Negative-ion LC-MS metabolite survey of male mouse stool under sedentary conditions

This list profiles stool from male mice that did not exercise. They were the controls in an experiment testing whether exercise-driven changes in gut bacteria help resist colonization by methicillin-resistant Staphylococcus aureus. Metabolites were extracted in methanol–water and measured by untargeted reverse-phase LC-MS/MS in negative ion mode.

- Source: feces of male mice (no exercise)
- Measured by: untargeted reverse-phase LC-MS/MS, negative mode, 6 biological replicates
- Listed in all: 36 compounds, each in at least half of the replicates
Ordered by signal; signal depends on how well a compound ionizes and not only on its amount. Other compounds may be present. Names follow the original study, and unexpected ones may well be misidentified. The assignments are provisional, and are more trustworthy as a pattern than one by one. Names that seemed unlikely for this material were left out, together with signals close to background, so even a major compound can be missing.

Rank	Compound
1	Deoxycholic acid
2	LPE 15:0
3	7-Ketodeoxycholic acid
4	LPE 18:0
5	Sebacic acid
6	LPI 18:0
7	LPE 18:1
8	Xanthine
9	Deoxyguanosine
10	Hippuric acid
11	Suberic acid
12	Uridine
13	Glucuronic acid
14	myo-Inositol
15	Gluconic acid
16	Tetradecanedioic acid
17	4-Pyridoxic acid
18	Indolelactic acid
19	Xanthosine
20	Glutamine
21	Xanthurenic acid
22	4-Ethylphenyl sulfate
23	Citrulline
24	LPE 20:4
25	Citric acid
26	Guanosine
27	Adenine
28	Allantoin
29	PC 18:2_18:2
30	Arginine
31	Ser-Trp
32	gamma-Glu-Pro
33	Ala-Lys
34	Trp-Thr
35	Hydroxyphenyllactic acid
36	Caffeic acid

The secondary bile acid deoxycholic acid dominates, followed by 7-ketodeoxycholic acid and several lysophosphatidylethanolamines. Odd-chain LPE 15:0 ranks high, and odd-chain lipids are often of bacterial origin. Medium- and long-chain dicarboxylic acids such as sebacic, suberic and tetradecanedioic acid also appear prominently.